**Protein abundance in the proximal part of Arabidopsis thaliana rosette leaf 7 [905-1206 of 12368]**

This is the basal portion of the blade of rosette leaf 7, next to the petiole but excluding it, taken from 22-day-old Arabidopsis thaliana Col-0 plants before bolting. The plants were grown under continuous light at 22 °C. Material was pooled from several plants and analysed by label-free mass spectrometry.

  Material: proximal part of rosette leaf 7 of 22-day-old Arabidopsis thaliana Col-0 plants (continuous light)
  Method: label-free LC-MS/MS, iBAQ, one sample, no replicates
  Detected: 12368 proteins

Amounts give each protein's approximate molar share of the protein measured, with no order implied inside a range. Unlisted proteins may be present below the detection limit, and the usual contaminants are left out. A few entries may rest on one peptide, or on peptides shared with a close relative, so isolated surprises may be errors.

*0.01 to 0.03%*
gene,accession,protein name
ABCI7,Q9LQK7,"Protein ABCI7, chloroplastic"
ACO4,Q06588,1-aminocyclopropane-1-carboxylate oxidase 4
ACS,B9DGD6,"Acetyl-coenzyme A synthetase, chloroplastic/glyoxysomal"
AIP1-2,Q9LV35,Actin-interacting protein 1-2
ALDH3F1,Q70E96,Aldehyde dehydrogenase family 3 member F1
ALDH5F1,Q9SAK4,"Succinate-semialdehyde dehydrogenase, mitochondrial"
ALEU,Q8H166,Thiol protease aleurain
AMI1,Q9FR37,Amidase 1
AMY3,Q94A41,"Alpha-amylase 3, chloroplastic"
AOC4,Q93ZC5,"Allene oxide cyclase 4, chloroplastic"
APF2,Q9LNJ3,Aspartyl protease family protein 2
APM1,Q8VZH2,Aminopeptidase M1
APS2,Q43870,ATP sulfurylase 2
APXS,Q42592,"L-ascorbate peroxidase S, chloroplastic/mitochondrial"
At1g01800,AT1G01800,NAD(P)-binding Rossmann-fold superfamily protein
At1g07440,P0DKI3,Tropinone reductase homolog At1g07440
At1g09620,F4I116,"Leucine--tRNA ligase, cytoplasmic"
At1g09640,O04487,Probable elongation factor 1-gamma 1
At1g19130,AT1G19130,RmlC-like jelly roll fold protein
At1g20050,O48962,"Probable 3-beta-hydroxysteroid-Delta(8),Delta(7)-isomerase"
At1g23130,AT1G23130,At1g23130/T26J12_10
AT1G56050,AT1G56050,
At1g60710,Q93ZN2,Probable aldo-keto reductase 4
At1g62020,Q94A40,Coatomer subunit alpha-1
At1g66430,Q9C524,"Probable fructokinase-6, chloroplastic"
At2g05830,Q9ZUG4,Methylthioribose-1-phosphate isomerase
At2g20760,Q9SKU1,Clathrin light chain 1
At2g21620,AT2G21620,(thale cress) hypothetical protein
At2g21870,Q9SJ12,"Probable ATP synthase 24 kDa subunit, mitochondrial"
At2g22230,AT2G22230,3-hydroxyacyl-[acyl-carrier-protein] dehydratase
At2g25830,O82314,Probable transcriptional regulatory protein At2g25830
At2g32520,AT2G32520,Alpha/beta-Hydrolases superfamily protein
At2g33845,AT2G33845,Expressed protein
At2g39080,AT2G39080,Uncharacterized protein At2g39080
At2g41050,AT2G41050,PQ-loop repeat family protein / transmembrane family protein
At2g43945,AT2G43945,Cysteine sulfinate desulfinase/cysteine desulfurase and related enzymes
At2g44640,AT2G44640,Expressed protein
At2g45300,P05466,"3-phosphoshikimate 1-carboxyvinyltransferase, chloroplastic"
At3g02770,Q9M8R9,Putative 4-hydroxy-4-methyl-2-oxoglutarate aldolase 1
AT3G07720,AT3G07720,
At3g11710,Q9ZPI1,"Lysine--tRNA ligase, cytoplasmic"
At3g12800,Q9LTV6,"Peroxisomal 2,4-dienoyl-CoA reductase [(3E)-enoyl-CoA-producing]"
At3g48140,AT3G48140,(thale cress) hypothetical protein
At3g49470,Q94JX9,Nascent polypeptide-associated complex subunit alpha-like protein 2
AT3G52230,AT3G52230,
At3g58140,Q94K73,"Phenylalanine--tRNA ligase, chloroplastic/mitochondrial"
At3g59780,AT3G59780,Rhodanese/Cell cycle control phosphatase superfamily protein
AT3G61820,AT3G61820,
At4g09040,AT4G09040,Uncharacterized protein AT4g09040
At4g09670,Q9SZ83,Uncharacterized oxidoreductase At4g09670
At4g13200,Q8LDV3,"Uncharacterized protein At4g13200, chloroplastic"
AT4G16450,AT4G16450,
At4g20830,Q9SVG4,Berberine bridge enzyme-like 19
At4g21580,AT4G21580,Enoyl reductase (ER) domain-containing protein
At4g21620,AT4G21620,(thale cress) hypothetical protein
At4g22690,AT4G22690,Putative cytochrome P450 protein
At4g23895,AT4G23895,AT4G23895 protein
At4g24780,Q9C5M8,Probable pectate lyase 18
At4g24830,Q9SZX3,"Argininosuccinate synthase, chloroplastic"
At4g27700,Q94A65,"Rhodanese-like domain-containing protein 14, chloroplastic"
At4g29120,Q9SZE1,"Probable 3-hydroxyisobutyrate dehydrogenase-like 1, mitochondrial"
At4g31480,Q9SV21,Coatomer subunit beta-1
At4g37550,AT4G37550,Acetamidase/Formamidase family protein
At4g38220,AT4G38220,N-acyl-aliphatic-L-amino acid amidohydrolase
At5g11420,Q9LYE7,BIIDXI-like protein At5g11420
At5g11770,Q42577,"NADH dehydrogenase [ubiquinone] iron-sulfur protein 7, mitochondrial"
At5g12950,AT5G12950,Proline-tRNA ligase (DUF1680)
AT5G14030,AT5G14030,
At5g14260,AT5G14260,Uncharacterized protein At5g14260
At5g16450,Q9FFE0,Putative 4-hydroxy-4-methyl-2-oxoglutarate aldolase 2
At5g19370,Q93WI0,"Rhodanese-like/PpiC domain-containing protein 12, chloroplastic"
At5g20060,AT5G20060,Alpha/beta-Hydrolases superfamily protein
At5g22580,Q9FK81,Stress-response A/B barrel domain-containing protein At5g22580
At5g27470,Q39230,"Serine--tRNA ligase, cytoplasmic"
At5g35170,Q8VYL1,"Adenylate kinase 5, chloroplastic"
At5g38980,AT5G38980,At5g38980
At5g42765,AT5G42765,Uncharacterized protein
At5g43830,AT5G43830,DUF3700 domain-containing protein
At5g44720,AT5G44720,(thale cress) hypothetical protein
At5g47890,Q9FIJ2,NADH dehydrogenase [ubiquinone] 1 alpha subcomplex subunit 2
At5g52840,Q9FLX7,"Probable NADH dehydrogenase [ubiquinone] 1 alpha subcomplex subunit 5, mitochondrial"
At5g52970,Q9LVV5,"Thylakoid lumenal 15.0 kDa protein 2, chloroplastic"
AT5G60160,AT5G60160,
AT5G62350,AT5G62350,
At5g63680,AT5G63680,Pyruvate kinase
ATP4,Q04613,ATP synthase protein MI25
ATS1,Q43307,"Glycerol-3-phosphate acyltransferase, chloroplastic"
BCB,Q07488,Blue copper protein
BGAL6,Q9FFN4,Beta-galactosidase 6
BGLU18,Q9SE50,Beta-D-glucopyranosyl abscisate beta-glucosidase
BTF3,Q9SMW7,Basic transcription factor 3
CAC2,O04983,"Biotin carboxylase, chloroplastic"
CAC3,Q9LD43,"Acetyl-coenzyme A carboxylase carboxyl transferase subunit alpha, chloroplastic"
CAM6,Q03509,Calmodulin-6
CBR1,Q9ZNT1,NADH--cytochrome b5 reductase 1
CCT1,P28769,T-complex protein 1 subunit alpha
CCT2,Q940P8,T-complex protein 1 subunit beta
CCT3,Q84WV1,T-complex protein 1 subunit gamma
CCT4,Q9LV21,T-complex protein 1 subunit delta
CCT7,Q9SF16,T-complex protein 1 subunit eta
CCT8,Q94K05,T-complex protein 1 subunit theta
CGR2,Q9M2Y6,Probable pectin methylesterase CGR2
CGS1,P55217,"Cystathionine gamma-synthase 1, chloroplastic"
CHL,Q9STS7,Chloroplastic lipocalin
CHLH,Q9FNB0,"Magnesium-chelatase subunit ChlH, chloroplastic"
CLC2,O04209,Clathrin light chain 2
CLPB3,Q9LF37,"Chaperone protein ClpB3, chloroplastic"
CLPR1,Q9XJ35,"ATP-dependent Clp protease proteolytic subunit-related protein 1, chloroplastic"
CLPR2,Q9XJ36,"ATP-dependent Clp protease proteolytic subunit-related protein 2, chloroplastic"
CLPR3,Q8L770,"ATP-dependent Clp protease proteolytic subunit-related protein 3, chloroplastic"
CLPT1,Q93WL3,"ATP-dependent Clp protease ATP-binding subunit CLPT1, chloroplastic"
CLPT2,Q8GW78,"ATP-dependent Clp protease ATP-binding subunit CLPT2, chloroplastic"
CML13,Q94AZ4,Probable calcium-binding protein CML13
COX6B-1,Q9S7L9,Cytochrome c oxidase subunit 6b-1
CP12-2,Q9LZP9,"Calvin cycle protein CP12-2, chloroplastic"
CP31B,Q9FGS0,"RNA-binding protein CP31B, chloroplastic"
CPK3,Q42479,Calcium-dependent protein kinase 3
CRRSP38,Q9LRJ9,Cysteine-rich repeat secretory protein 38
CuAOalpha2,F4IAX0,"Amine oxidase [copper-containing] alpha 2, peroxisomal"
CYP28,O65220,"Peptidyl-prolyl cis-trans isomerase CYP28, chloroplastic"
CYP83A1,P48421,Cytochrome P450 83A1
CYTB5-E,Q42342,Cytochrome b5 isoform E
DGAT3,Q9C5W0,Diacylglycerol O-acyltransferase 3
DHQS,Q8VYV7,"3-dehydroquinate synthase, chloroplastic"
DHS1,P29976,"Phospho-2-dehydro-3-deoxyheptonate aldolase 1, chloroplastic"
DIM,Q39085,Delta(24)-sterol reductase
DIR20,Q9C891,Dirigent protein 20
DJ1B,Q9MAH3,Protein DJ-1 homolog B
DVR,Q1H537,"Divinyl chlorophyllide a 8-vinyl-reductase, chloroplastic"
EIF2B,Q41969,Eukaryotic translation initiation factor 2 subunit beta
emb2734,AT5G19820,
EMB3003,Q9C8P0,"Dihydrolipoyllysine-residue acetyltransferase component 5 of pyruvate dehydrogenase complex, chloroplastic"
EMB86,Q9FFC7,"Alanine--tRNA ligase, chloroplastic/mitochondrial"
ERF1-2,Q9LPV8,Eukaryotic peptide chain release factor subunit 1-2
FAP3,Q9C8L2,"Fatty-acid-binding protein 3, chloroplastic"
FDC1,O23344,"Ferredoxin C 1, chloroplastic"
FKBP17-2,Q9LDY5,"Peptidyl-prolyl cis-trans isomerase FKBP17-2, chloroplastic"
FLA7,Q9SJ81,Fasciclin-like arabinogalactan protein 7
FUM1,P93033,"Fumarate hydratase 1, mitochondrial"
FUM2,Q9FI53,Fumarate hydratase 2
GAL1,Q9SEE5,Galactokinase
GATA,Q9LI77,"Glutamyl-tRNA(Gln) amidotransferase subunit A, chloroplastic/mitochondrial"
GATB,Q9FV81,"Glutamyl-tRNA(Gln) amidotransferase subunit B, chloroplastic/mitochondrial"
GBSS1,Q9MAQ0,"Granule-bound starch synthase 1, chloroplastic/amyloplastic"
GC1,Q9SJU9,"Epimerase family protein SDR39U1 homolog, chloroplastic"
GDI2,O24653,Guanosine nucleotide diphosphate dissociation inhibitor 2
GDPDL3,Q9SZ11,Glycerophosphodiester phosphodiesterase GDPDL3
GER1,O49213,GDP-L-fucose synthase 1
GGT1,Q8VYW6,Glutathione hydrolase 1
GLB1,Q9ZST4,Nitrogen regulatory protein P-II homolog
GLT1,Q9LV03,"Glutamate synthase 1 [NADH], chloroplastic"
GLX2-2,O24496,Hydroxyacylglutathione hydrolase cytoplasmic
GRF2,Q01525,14-3-3-like protein GF14 omega
GRF3,P42644,14-3-3-like protein GF14 psi
GRF7,Q96300,14-3-3-like protein GF14 nu
GRF9,Q96299,14-3-3-like protein GF14 mu
GRXC4,Q8LFQ6,Glutaredoxin-C4
GRXS14,Q84Y95,"Monothiol glutaredoxin-S14, chloroplastic"
GWD1,Q9SAC6,"Alpha-glucan water dikinase 1, chloroplastic"
HCF101,Q6STH5,"Fe-S cluster assembly factor HCF101, chloroplastic"
HHL1,Q8LDL0,"Protein HHL1, chloroplastic"
HINT1,Q8GUN2,Adenylylsulfatase HINT1
HISN1A,Q9S762,"ATP phosphoribosyltransferase 1, chloroplastic"
HISN4,Q9SZ30,"Imidazole glycerol phosphate synthase hisHF, chloroplastic"
HOL1,Q0WP12,Thiocyanate methyltransferase 1
HSP70-17,F4JMJ1,Heat shock 70 kDa protein 17
IAR4,Q8H1Y0,"Pyruvate dehydrogenase E1 component subunit alpha-2, mitochondrial"
IBI1,Q9M084,"Aspartate--tRNA ligase 2, cytoplasmic"
IMPA1,Q96321,Importin subunit alpha-1
ISPD,P69834,"2-C-methyl-D-erythritol 4-phosphate cytidylyltransferase, chloroplastic"
ISPH,Q94B35,"4-hydroxy-3-methylbut-2-enyl diphosphate reductase, chloroplastic"
JAL35,O04309,Jacalin-related lectin 35
KAB1,O23016,Probable voltage-gated potassium channel subunit beta
LEC,Q9LJR2,Lectin-like protein LEC
LHCB4.3,Q9S7W1,"Chlorophyll a-b binding protein CP29.3, chloroplastic"
LIP2,Q9SXP7,"Octanoyltransferase LIP2, mitochondrial"
LRK10L-2.6,D7SFH9,Protein SUPPRESSOR OF NPR1-1 CONSTITUTIVE 4
LYM2,O23006,LysM domain-containing GPI-anchored protein 2
MAM1,Q9FG67,"Methylthioalkylmalate synthase 1, chloroplastic"
MAP1B,Q9FV52,"Methionine aminopeptidase 1B, chloroplastic"
MLP423,Q93VR4,MLP-like protein 423
MOD1,Q9SLA8,"Enoyl-[acyl-carrier-protein] reductase [NADH], chloroplastic"
NAD-ME1,Q9SIU0,"NAD-dependent malic enzyme 1, mitochondrial"
NAD-ME2,Q8L7K9,"NAD-dependent malic enzyme 2, mitochondrial"
NAP1;2,Q9ZUP3,Nucleosome assembly protein 1;2
NCL,Q8L636,Sodium/calcium exchanger NCL
ndhF,P56752,"NAD(P)H-quinone oxidoreductase subunit 5, chloroplastic"
ndhM,Q2V2S7,"NAD(P)H-quinone oxidoreductase subunit M, chloroplastic"
ndhO,Q9S829,"NAD(P)H-quinone oxidoreductase subunit O, chloroplastic"
ndhS,Q9T0A4,"NAD(P)H-quinone oxidoreductase subunit S, chloroplastic"
ndhU,Q84VQ4,"NAD(P)H-quinone oxidoreductase subunit U, chloroplastic"
NFYB2,Q9FGJ3,Nuclear transcription factor Y subunit B-2
NIA2,P11035,Nitrate reductase [NADH] 2
NIT3,P46010,Nitrilase 3
NMT1,Q9FR44,Phosphoethanolamine N-methyltransferase 1
NRS/ER,Q9LQ04,"Bifunctional dTDP-4-dehydrorhamnose 3,5-epimerase/dTDP-4-dehydrorhamnose reductase"
OASC,Q43725,"Cysteine synthase, mitochondrial"
OHP2,Q9FEC1,"Light-harvesting complex-like protein OHP2, chloroplastic"
OOP,Q94AM1,"Organellar oligopeptidase A, chloroplastic/mitochondrial"
OVA6,Q9FYR6,"Proline--tRNA ligase, chloroplastic/mitochondrial"
PAA2,O81147,Proteasome subunit alpha type-6-B
PAB4,O22173,Polyadenylate-binding protein 4
PAB8,Q9FXA2,Polyadenylate-binding protein 8
PAP13,Q8S9M1,"Probable plastid-lipid-associated protein 13, chloroplastic"
PAP4,Q9LU85,"Probable plastid-lipid-associated protein 4, chloroplastic"
PAT1,Q02166,"Anthranilate phosphoribosyltransferase, chloroplastic"
PBB1,O23710,Proteasome subunit beta type-7-A
PBC1,Q9XI05,Proteasome subunit beta type-3-A
PBD1,O23714,Proteasome subunit beta type-2-A
PBG1,Q7DLR9,Proteasome subunit beta type-4
PCNA,Q9M7Q7,Proliferating cellular nuclear antigen 1
PDC2,Q9FFT4,Pyruvate decarboxylase 2
PDIL1-2,Q9SRG3,Protein disulfide isomerase-like 1-2
PDIL1-4,Q9FF55,Protein disulfide isomerase-like 1-4
PDS,Q07356,"15-cis-phytoene desaturase, chloroplastic/chromoplastic"
PGDH1,O49485,"D-3-phosphoglycerate dehydrogenase 1, chloroplastic"
PGI1,Q8H103,"Glucose-6-phosphate isomerase 1, chloroplastic"
PGIC,P34795,"Glucose-6-phosphate isomerase, cytosolic"
PGR5,Q9SL05,"Protein PROTON GRADIENT REGULATION 5, chloroplastic"
PHB3,O04331,"Prohibitin-3, mitochondrial"
PHOS34,Q8L4N1,Universal stress protein PHOS34
PIP2-4,Q9FF53,Probable aquaporin PIP2-4
PKP1,Q9LIK0,"Plastidial pyruvate kinase 1, chloroplastic"
POP2,Q94CE5,"Gamma-aminobutyrate transaminase POP2, mitochondrial"
PP2A4,P48578,Serine/threonine-protein phosphatase PP2A-4 catalytic subunit
PPC1,Q9MAH0,Phosphoenolpyruvate carboxylase 1
PPC3-1.2,Q9SIU8,Probable protein phosphatase 2C 20
PPD4,O49292,"PsbP domain-containing protein 4, chloroplastic"
PPD6,Q9LXX5,"PsbP domain-containing protein 6, chloroplastic"
PROC1,P54904,Pyrroline-5-carboxylate reductase
PSAE2,Q9S714,"Photosystem I reaction center subunit IV B, chloroplastic"
PTP1,O82656,Protein-tyrosine-phosphatase PTP1
PYRE-F,Q42586,Uridine 5'-monophosphate synthase
RABC1,O23657,Ras-related protein RABC1
RABE1C,P28186,Ras-related protein RABE1c
RABG3F,Q9LS94,Ras-related protein RABG3f
RACK1C,Q9LV28,Small ribosomal subunit protein RACK1x
RAF1.1,Q9LKR8,"Rubisco accumulation factor 1.1, chloroplastic"
RANBP1A,Q9LMK7,Ran-binding protein 1 homolog a
RGP4,Q9LUE6,Probable UDP-arabinopyranose mutase 4
RH3,Q8L7S8,"DEAD-box ATP-dependent RNA helicase 3, chloroplastic"
RH38,Q93ZG7,DEAD-box ATP-dependent RNA helicase 38
RPL13AA,Q9SFU1,Large ribosomal subunit protein uL13z
RPL18,Q9SX68,Large ribosomal subunit protein uL18c
RPL28,O22795,Large ribosomal subunit protein bL28c
rpl32,P61847,Large ribosomal subunit protein bL32c
RPL34A,Q42351,Large ribosomal subunit protein eL34z
RPL35B,O80626,Large ribosomal subunit protein uL29y
RPN11,Q9LT08,26S proteasome non-ATPase regulatory subunit 14 homolog
RPN12A,Q9SGW3,26S proteasome non-ATPase regulatory subunit 8 homolog A
RPN1A,Q9SIV2,26S proteasome non-ATPase regulatory subunit 2 homolog A
RPN2,Q93Z16,Dolichyl-diphosphooligosaccharide--protein glycosyltransferase subunit 2
RPN2A,O48844,26S proteasome non-ATPase regulatory subunit 1 homolog A
RPN6,Q9LP45,26S proteasome non-ATPase regulatory subunit 11 homolog
RPP3A,Q9SVZ6,Large ribosomal subunit protein P3z
RPS12A,Q9S9P1,Small ribosomal subunit protein eS12z
RPS16C,Q42340,Small ribosomal subunit protein uS9x
RPS20B,Q9STY6,Small ribosomal subunit protein uS10y
RPS3A,Q9SIP7,Small ribosomal subunit protein uS3z
RPS7B,Q9M885,Small ribosomal subunit protein eS7y
RPT3,Q9SEI4,26S proteasome regulatory subunit 6B homolog
RPT5B,O04019,26S proteasome regulatory subunit 6A homolog B
RRF,Q9M1X0,"Ribosome-recycling factor, chloroplastic"
SAHH2,Q9LK36,Adenosylhomocysteinase 2
SAM1,P23686,S-adenosylmethionine synthase 1
SAM2,P17562,S-adenosylmethionine synthase 2
SCPL46,Q8VY01,Serine carboxypeptidase-like 46
SCY1,Q38885,"Preprotein translocase subunit SCY1, chloroplastic"
SDH1-1,O82663,"Succinate dehydrogenase [ubiquinone] flavoprotein subunit 1, mitochondrial"
SDR1,Q9M2E2,(+)-neomenthol dehydrogenase
SECA1,Q9SYI0,"Protein translocase subunit SECA1, chloroplastic"
SOT16,Q9C9D0,Cytosolic sulfotransferase 16
SOX,Q9S850,Sulfite oxidase
SPR1,Q9SJW3,Protein SPIRAL1
SQD1,O48917,"UDP-sulfoquinovose synthase, chloroplastic"
SS1,Q9FNF2,"Starch synthase 1, chloroplastic/amyloplastic"
SSU1,Q9ZW85,3-isopropylmalate dehydratase small subunit 1
STN7,Q9S713,"Serine/threonine-protein kinase STN7, chloroplastic"
STR1,O64530,"Thiosulfate/3-mercaptopyruvate sulfurtransferase 1, mitochondrial"
STR11,Q0WWT7,"Rhodanese-like domain-containing protein 11, chloroplastic"
SUFE1,Q84W65,"SufE-like protein 1, chloroplastic/mitochondrial"
SYNC1,Q9SW96,"Asparagine--tRNA ligase, cytoplasmic 1"
SYT1,Q9SKR2,Synaptotagmin-1
TGG3,Q3E8E5,Putative myrosinase 3
TIC40,Q9FMD5,"Protein TIC 40, chloroplastic"
TIF3B1,Q9C5Z1,Eukaryotic translation initiation factor 3 subunit B
TIF3K1,Q9SZA3,Eukaryotic translation initiation factor 3 subunit K
TOM5,Q9SD80,Mitochondrial import receptor subunit TOM5 homolog
TSN1,Q8VZG7,Ribonuclease TUDOR 1
UBC36,Q9FZ48,Ubiquitin-conjugating enzyme E2 36
UCR1-1,Q94JS0,"Cytochrome b-c1 complex subunit Rieske-1, mitochondrial"
UCRY,Q94K78,"Cytochrome b-c1 complex subunit 10, mitochondrial"
UEV1C,Q9SJ44,Ubiquitin-conjugating enzyme E2 variant 1C
UGP2,Q9M9P3,UTP--glucose-1-phosphate uridylyltransferase 2
UXS3,Q9FIE8,UDP-glucuronic acid decarboxylase 3
VAMP721,Q9ZTW3,Vesicle-associated membrane protein 721
VDAC4,Q9FKM2,Mitochondrial outer membrane protein porin 4
VDE1,Q39249,"Violaxanthin de-epoxidase, chloroplastic"
VHA-d2,Q9LHA4,V-type proton ATPase subunit d2
VPS29,Q9STT2,Vacuolar protein sorting-associated protein 29
YLS7,Q9FHM0,Protein YLS7
ZDS1,Q38893,"Zeta-carotene desaturase, chloroplastic/chromoplastic"